# Serum 14-HDHA in neomycin-treated mice with or without dietary DHA

Mice were given neomycin, an aminoglycoside antibiotic that is poorly absorbed from the gut and reshapes the intestinal bacteria. Some of these mice also received dietary docosahexaenoic acid (DHA), and their serum was compared with that of mice given neomycin alone. 14-HDHA is a hydroxylated derivative of DHA. The study proposes that gut bacteria, especially Akkermansia muciniphila, help convert DHA into 14-HDHA, so the microbial community may decide how much is formed.

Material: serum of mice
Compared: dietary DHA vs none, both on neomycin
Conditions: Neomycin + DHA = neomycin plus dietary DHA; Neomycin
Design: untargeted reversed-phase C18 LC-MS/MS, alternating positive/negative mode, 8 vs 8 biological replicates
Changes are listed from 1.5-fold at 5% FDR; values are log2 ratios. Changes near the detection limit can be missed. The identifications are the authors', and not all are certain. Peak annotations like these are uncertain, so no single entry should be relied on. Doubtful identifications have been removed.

Of 41 compounds tested, none was higher and 1 lower in “Neomycin + DHA” than in “Neomycin”.

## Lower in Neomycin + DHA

| name | log2 fold change |
| --- | --- |
| 14-HDHA | -1.1 |

14-HDHA is lower with DHA supplementation under neomycin, even though it derives from DHA. This suggests that, when neomycin has reshaped the microbiota, extra dietary DHA does not raise this metabolite. The result does not describe how DHA behaves with an intact microbiota or with other antibiotics.